**PC O-16:0_22:6**

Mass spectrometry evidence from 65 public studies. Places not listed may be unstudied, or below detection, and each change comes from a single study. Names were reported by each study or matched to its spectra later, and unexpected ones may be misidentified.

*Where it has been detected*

- blood serum (Mus musculus)  9 studies
- blood plasma (Homo sapiens)  7 studies
- liver (Mus musculus)  7 studies
- blood serum (Homo sapiens)  4 studies
- heart (Mus musculus)  4 studies
- colon (Mus musculus)  2 studies
- hippocampus (Mus musculus)  2 studies
- kidney (Mus musculus)  2 studies
- semen (Capra hircus)  1 study
- skeletal muscle (Capra hircus)  1 study
- sperm (Crassostrea gigas)  1 study
- oocytes (Crassostrea gigas)  1 study
- hindgut (Cyprinus carpio)  1 study
- hindgut (Cyprinus carpio with Aeromonas hydrophila)  1 study
- kidney marrow (Danio rerio)  1 study
- epidermis (Epinephelus fuscoguttatus x Epinephelus lanceolatus)  1 study
- HEK293T cells (Homo sapiens)  1 study
- HCT116 cells (Homo sapiens)  1 study
- breast cancer xenograft (Homo sapiens with Mus musculus)  1 study
- breast cancer xenograft (Homo sapiens with Mus musculus with Gallus gallus)  1 study
- left atrial appendage (Homo sapiens)  1 study
- skin fibroblasts (Homo sapiens)  1 study
- semen (Homo sapiens)  1 study
- OVCAR-8 cells (Homo sapiens)  1 study
- cerebral cortex (Homo sapiens)  1 study
- gastrocnemius muscle (Mus musculus)  1 study
- striatum (Mus musculus)  1 study
- sperm (Mus musculus)  1 study
- RAW264.7 cells (Mus musculus)  1 study
- BV-2 cells (Mus musculus)  1 study
- tumor-associated macrophages (Mus musculus)  1 study
- C2C12 cells (Mus musculus)  1 study
- hepatocytes (Mus musculus)  1 study
- left ventricle (Mus musculus)  1 study
- subcutaneous adipose tissue (Mus musculus)  1 study
- CD8-positive T cells (Mus musculus)  1 study
- testis (Mus musculus)  1 study
- cerebral cortex (Mus musculus)  1 study
- liver (Rattus norvegicus)  1 study

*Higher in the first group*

- human primary triple-negative breast cancer patient-derived xenograft tumour tissue | chick CAM engraftment vs ex vivo slice culture, day 9 | 2× (n=3)
- splenic CD8+ T cells from 8-week-old C57BL/6J mice, cultured in vitro | 48 h activation vs naive (0 h) | 2.6× (n=3)
- splenic CD8+ T cells from 8-week-old C57BL/6J mice, cultured in vitro | 96 h after activation vs naive (0 h) | 4.1× (n=3)

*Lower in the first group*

- human Calu-3 lung adenocarcinoma cells | influenza A virus infection (MOI 1, 12 h) vs mock | 1.5× (n=4)